Effect of hydrogen-rich water on root metabolites of salt-stressed zucchini (Cucurbita pepo) seedlings (negative ion mode)

Zucchini seedlings were exposed for one day to 200 mM NaCl, made up either in hydrogen-rich water (about 1,400 ppb dissolved H2) or in plain water. Their roots were compared by widely targeted LC-MS/MS in negative-ion mode. Molecular hydrogen has been proposed to improve salt tolerance by moderating oxidative stress and hormone signalling.

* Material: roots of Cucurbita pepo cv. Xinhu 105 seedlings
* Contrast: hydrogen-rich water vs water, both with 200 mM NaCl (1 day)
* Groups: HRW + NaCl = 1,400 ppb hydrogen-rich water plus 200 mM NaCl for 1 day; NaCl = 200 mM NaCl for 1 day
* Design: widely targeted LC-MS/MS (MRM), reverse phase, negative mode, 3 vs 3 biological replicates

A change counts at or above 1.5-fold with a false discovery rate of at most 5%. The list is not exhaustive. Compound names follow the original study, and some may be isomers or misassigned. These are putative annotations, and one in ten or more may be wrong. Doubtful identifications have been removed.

Of 115 compounds compared, 30 were higher and 16 lower in “HRW + NaCl” than in “NaCl”.

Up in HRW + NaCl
Lactic acid: 15x; Oxalic acid: 15x; 2-Hydroxyisocaproic acid: 10x; Sinapic acid: 5.8x; MGMG 18:2: 3.7x; DGMG 18:2: 3.1x; Raffinose (tentative): 2.7x; Ketoleucine: 2.5x; DGMG 18:3 (tentative): 2.5x; 12-OPDA: 2.2x; LPA 16:0 (tentative): 2.2x; 3-Methyl-2-oxovaleric acid (tentative): 2.2x; Digalactosylglycerol: 2x; Protocatechuic acid (tentative): 1.9x; Stachyose: 1.9x; Phenyllactic acid: 1.9x; UMP: 1.9x; Succinic acid: 1.9x; Cysteine: 1.8x; MGMG 18:3: 1.8x; Isocucurbitacin D (tentative): 1.8x; DGMG 18:1: 1.7x; 3-Hydroxy-3-methylglutaric acid: 1.7x; 3-Methyl-2-oxobutanoic acid: 1.6x; Azelaic acid: 1.6x; 13-HOTrE: 1.5x; 9,12,13-TriHOME: 1.5x; Glutathione: 1.5x; 9,10,13-TriHOME: 1.5x.

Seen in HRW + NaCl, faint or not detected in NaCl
LPG 18:1: 3/3 replicates.

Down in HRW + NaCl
Aspartic acid: 2.9x; Abscisic acid: 2.8x; NADP+: 2.6x; Abscisic acid glucose ester: 2.6x; p-Coumaroyl glucose: 2.4x; Glycerophosphoinositol: 2.3x; Indole-3-acetyl-aspartic acid: 2.1x; 2-Isopropylmalic acid: 2.1x; UDP-galactose: 1.8x; LPA 18:2: 1.8x.
Glutathione disulfide: 1.7x; Hydroxy-methoxy cinnamic acid (tentative): 1.7x; LPC 18:2: 1.7x; Trehalose 6-phosphate: 1.7x; Chlorogenic acid (tentative): 1.7x; Glu-Leu: 1.5x.

Many changes run against the typical salt response. Abscisic acid, its glucose ester and trehalose 6-phosphate are lower, while galactolipid-derived monoacylglycerols, oxylipins and raffinose-family sugars are higher. The largest increases are in lactic, oxalic and 2-hydroxyisocaproic acid.